Small molecules in human blood plasma after a 10-hour fast

Healthy young adult volunteers stopped eating and took only calorie-free drinks. Venous blood was drawn in the morning at 10 hours without food, and plasma was separated by gentle centrifugation. The plasma was quenched at once in cold methanol so that labile metabolites were preserved, then analysed by hydrophilic-interaction liquid chromatography and mass spectrometry in negative ion mode.

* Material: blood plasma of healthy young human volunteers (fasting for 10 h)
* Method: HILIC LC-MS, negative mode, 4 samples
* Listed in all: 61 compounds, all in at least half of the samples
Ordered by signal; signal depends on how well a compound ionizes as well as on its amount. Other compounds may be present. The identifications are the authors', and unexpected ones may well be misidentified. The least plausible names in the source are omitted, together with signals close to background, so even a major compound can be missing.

| rank | compound |
| --- | --- |
| 1 | 1,5-Anhydroglucitol |
| 2 | Uric acid |
| 3 | Glutamine |
| 4 | Glucose |
| 5 | Ketoleucine |
| 6 | Taurine |
| 7 | Tryptophan |
| 8 | Leucine |
| 9 | Citric acid |
| 10 | Isoleucine |
| 11 | Phenylalanine |
| 12 | Indoxyl sulfate |
| 13 | Creatinine |
| 14 | Histidine |
| 15 | Arginine |
| 16 | Chenodeoxycholic acid |
| 17 | Valine |
| 18 | Glycochenodeoxycholic acid |
| 19 | Hippuric acid |
| 20 | Glutamic acid |
| 21 | Threonine |
| 22 | Glyceric acid |
| 23 | Lysine |
| 24 | Proline |
| 25 | Tyrosine |
| 26 | 3-Methyl-2-oxobutanoic acid |
| 27 | Methionine |
| 28 | 2-Oxobutanoic acid |
| 29 | Serine |
| 30 | Citrulline |
| 31 | Asparagine |
| 32 | 3-Hydroxybutyric acid |
| 33 | myo-Inositol |
| 34 | 1-Methyladenosine |
| 35 | Uridine |
| 36 | Gluconic acid |
| 37 | Malic acid |
| 38 | Hypoxanthine |
| 39 | Ornithine |
| 40 | Aspartic acid |
| 41 | Quinolinic acid |
| 42 | UDP-N-acetylglucosamine |
| 43 | Succinic acid |
| 44 | Citramalic acid |
| 45 | CDP-choline |
| 46 | Glycerophosphoric acid |
| 47 | Pantothenic acid |
| 48 | CDP-ethanolamine |
| 49 | N-Acetylaspartic acid |
| 50 | UTP |
| 51 | Phosphocreatine |
| 52 | UMP |
| 53 | N-Acetylglutamic acid |
| 54 | Xanthine |
| 55 | 2-Hydroxybutyric acid |
| 56 | Sedoheptulose 7-phosphate |
| 57 | 2-Oxoglutaric acid |
| 58 | UDP-glucuronic acid |
| 59 | CTP |
| 60 | GMP |
| 61 | UDP |

Glucose, 1,5-anhydroglucitol, urate and glutamine lead the list, with tryptophan, leucine, isoleucine and phenylalanine close behind, as expected for circulating plasma. The gut-microbial products indoxyl sulfate and hippurate and the bile acids chenodeoxycholate and glycochenodeoxycholate are also prominent. Nucleotides and nucleotide sugars sit near the bottom.